Metabolites in sperm-free seminal plasma of common bottlenose dolphins (Tursiops truncatus), positive ion mode

Bottlenose dolphin ejaculates collected by voluntary behaviour were frozen, thawed and centrifuged at low speed to obtain sperm-free seminal plasma. The fluid was extracted and profiled by reversed-phase liquid chromatography–mass spectrometry with positive ionization.

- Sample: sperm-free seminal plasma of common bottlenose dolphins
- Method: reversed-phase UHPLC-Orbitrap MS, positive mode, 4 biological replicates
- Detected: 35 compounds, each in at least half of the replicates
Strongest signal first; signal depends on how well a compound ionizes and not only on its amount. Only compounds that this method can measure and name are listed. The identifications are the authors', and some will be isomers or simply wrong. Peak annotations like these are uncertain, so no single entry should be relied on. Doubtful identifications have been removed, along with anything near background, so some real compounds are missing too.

1. Glycerophosphocholine
2. Creatine
3. Trimethylamine N-oxide
4. CAR 2:0
5. 2-Methylbutyrylcarnitine
6. CAR 4:0
7. CAR 3:0
8. CAR 5:0;OH
9. Phenylalanine
10. Tyrosine
11. LPC O-16:0
12. Glycerophosphoinositol
13. Pantothenic acid
14. 1-Methylhistidine
15. LPE O-16:0
16. LPE P-16:0
17. Arginine
18. Kynurenine
19. LPE 16:0
20. LPC 18:0
21. 5-Hydroxyindoleacetic acid
22. Leu-Pro
23. LPC O-16:1
24. LPC 20:3
25. LPC 20:4
26. LPC 22:6
27. LPC 18:2
28. LPE 20:4
29. LPC 16:1
30. LPE 22:6
31. Thiamine
32. Adenosine
33. LPC 22:5
34. 5'-Methylthioadenosine
35. CAR 8:0

Glycerophosphocholine, creatine, trimethylamine N-oxide and acetylcarnitine account for most of the signal, consistent with epididymal contributions of choline compounds and carnitines to seminal fluid. A range of lysophosphatidylcholines carrying polyunsaturated chains such as 20:4 and 22:6 is also detected. Sperm components may have leaked into the fluid during freezing and thawing.